## Metabolites in human MT-4 T-cell leukemia cells carrying a control shRNA (positive-mode LC-MS)

MT-4 is an HTLV-1-infected human T-cell line used as a model of adult T-cell leukemia, an aggressive malignancy caused by this retrovirus. These cells were infected with a lentivirus carrying a non-targeting control shRNA and harvested 48 hours later. They serve as the reference for knockdowns of AK4, an adenylate kinase, and RHOC, a Rho-family GTPase, both proposed as oncogenes in this leukemia. Polar metabolites and lipids were extracted with cold methanol, acetonitrile and water and profiled by reverse-phase LC-MS in positive ion mode.

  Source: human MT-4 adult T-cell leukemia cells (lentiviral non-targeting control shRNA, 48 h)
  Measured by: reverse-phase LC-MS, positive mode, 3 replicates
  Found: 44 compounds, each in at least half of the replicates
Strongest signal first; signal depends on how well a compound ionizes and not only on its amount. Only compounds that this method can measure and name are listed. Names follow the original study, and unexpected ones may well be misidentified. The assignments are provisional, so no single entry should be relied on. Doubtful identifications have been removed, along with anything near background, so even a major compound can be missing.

| Rank | Compound |
| --- | --- |
| 1 | Glutathione disulfide |
| 2 | Choline |
| 3 | Betaine |
| 4 | PC 18:0_18:2 |
| 5 | PC 18:0_20:4 |
| 6 | Nicotinic acid |
| 7 | Proline |
| 8 | Phosphocholine |
| 9 | Carnitine |
| 10 | Glutamic acid |
| 11 | Isoleucine |
| 12 | Adenosine |
| 13 | Adenine |
| 14 | LPC 16:0 |
| 15 | Uracil |
| 16 | Phenylalanine |
| 17 | NAD+ |
| 18 | PC 16:0_22:6 |
| 19 | Creatine |
| 20 | Tyrosine |
| 21 | Arginine |
| 22 | Hypoxanthine |
| 23 | PC O-18:1_20:4 |
| 24 | CAR 2:0 |
| 25 | Pantothenic acid |
| 26 | 5'-Methylthioadenosine |
| 27 | Creatinine |
| 28 | GMP |
| 29 | PE 16:0_20:4 |
| 30 | LPC 18:1 |
| 31 | Sphingosine |
| 32 | PE P-18:0/20:4 |
| 33 | LPC 20:4 |
| 34 | UMP |
| 35 | Glycerophosphocholine |
| 36 | LPE 18:1 |
| 37 | Cholesterol |
| 38 | Tryptophan |
| 39 | SM 18:1;O2/18:1 |
| 40 | PE 18:1_18:2 |
| 41 | PE 16:0_18:1 |
| 42 | SM 18:1;O2/22:1 |
| 43 | UDP-N-acetylglucosamine |
| 44 | SM 34:2;O2 |

Choline and its derivatives rank high, including phosphocholine and betaine, alongside several phosphatidylcholines. Glutathione disulfide leads the list, and part of this oxidized form can arise during sample handling rather than in the living cells. Sphingomyelins are detected but sit near the bottom of the ranking.